== Metabolites of sheep longissimus dorsi muscle on a control diet, negative-ion LC-MS/MS ==

Growing female crossbred mutton sheep (Suffolk × Hu) were fed a standard diet without mulberry leaves for 50 days, serving as the control in a feeding trial of fermented and dried mulberry leaves. Samples of longissimus dorsi, a large back muscle, were taken within minutes of slaughter and frozen. Small polar metabolites and lipids were then measured in a methanol extract by targeted liquid chromatography–tandem mass spectrometry in negative-ion mode.

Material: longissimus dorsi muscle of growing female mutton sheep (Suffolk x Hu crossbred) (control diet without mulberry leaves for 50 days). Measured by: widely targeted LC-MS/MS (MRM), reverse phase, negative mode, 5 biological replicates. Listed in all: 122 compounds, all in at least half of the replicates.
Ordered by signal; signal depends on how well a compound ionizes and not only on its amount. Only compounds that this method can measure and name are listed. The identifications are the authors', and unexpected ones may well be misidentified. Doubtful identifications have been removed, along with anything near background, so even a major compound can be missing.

1. Inosine
2. Carnosine
3. Palmitic acid
4. Taurine
5. Glucose 6-phosphate
6. FA 18:2
7. LPE 18:0
8. FA 16:1
9. Citric acid
10. LPE 18:1
11. Ribulose 5-phosphate
12. Creatine
13. Pyrophosphate
14. Malic acid
15. Lauric acid
16. ADP-ribose
17. Arachidonic acid
18. Pantothenic acid
19. 3-Hydroxybutyric acid
20. Lactic acid
21. FA 22:4
22. Glutathione
23. LPE 16:0
24. Val-Thr	detected in 4 of 5
25. Glutamine
26. Aspartic acid
27. Glutamic acid
28. LPE 18:2
29. Val-Ala
30. N-Acetylglucosamine
31. Succinic acid
32. Guanosine
33. UDP-glucose
34. GMP
35. S-Adenosylhomocysteine
36. Lys-Gly
37. LPE 20:4
38. N-Acetylneuraminic acid
39. 2-Hydroxybutyric acid
40. EPA
41. FA 22:6
42. 2-Hydroxyisobutyric acid	detected in 4 of 5
43. Citrulline
44. Val-Asp
45. Tryptophan
46. Urocanic acid
47. LPE 16:1
48. Glutaric acid
49. CMP
50. Phosphoethanolamine
51. Nicotinic acid
52. 2-Hydroxy-3-methylbutyric acid
53. Threonine
54. 1-Methylhistidine
55. Uridine
56. 3-Ureidopropionic acid
57. LPE 20:3
58. Asparagine
59. Pyroglutamic acid
60. Gluconic acid
61. Kynurenine
62. LPA 16:0
63. Val-Gln
64. gamma-Glu-Gln
65. 2-Hydroxyisocaproic acid
66. FA 18:3
67. LPE O-16:1
68. Phosphoenolpyruvic acid
69. 3-Hydroxyisovaleric acid
70. 13-HODE
71. 2-Hydroxyglutaric acid
72. Serine
73. Xanthine
74. Lys-Thr
75. Val-Asn
76. Xanthosine
77. LPA 18:1
78. Glucose
79. Cysteine-glutathione disulfide
80. 4-Hydroxybenzoic acid
81. Ile-Ala
82. Val-Val
83. Fructose 1,6-bisphosphate
84. AMP
85. Pyridoxal 5'-phosphate
86. LPE 22:4
87. Val-Met
88. Val-His
89. Deoxyguanosine
90. Hexanoylglycine
91. 12-HETE
92. Ile-Tyr
93. Ala-Ala
94. Tyr-Ile
95. 15-HETE
96. LPA 18:0
97. Ile-His
98. Ser-Ala
99. Riboflavin
100. Tyr-Val
101. 3-Hydroxy-3-methylglutaric acid
102. 5-HETE
103. 4-Pyridoxic acid
104. Uric acid
105. 6-keto-Prostaglandin F1alpha
106. Val-Lys
107. LPE 22:6
108. Ile-Val
109. UDP
110. Pyruvic acid
111. S1P
112. Phenylacetylglycine
113. CDP-choline
114. Pro-Gly
115. Deoxyuridine
116. 9-OxoODE
117. LPE 22:5	detected in 4 of 5
118. Glucuronic acid
119. Met-Asp
120. GDP
121. 3-Hydroxyanthranilic acid
122. ATP

Inosine, carnosine, taurine and glucose 6-phosphate lead the list, a pattern typical of skeletal muscle, where the histidine dipeptide carnosine and taurine are abundant and inosine accumulates as ATP is broken down after death. Free fatty acids such as palmitic and linoleic acid and several lysophosphatidylethanolamines also rank high. Signal intensities depend on how well each compound ionizes, so ranks across different compounds are only a rough guide to amount.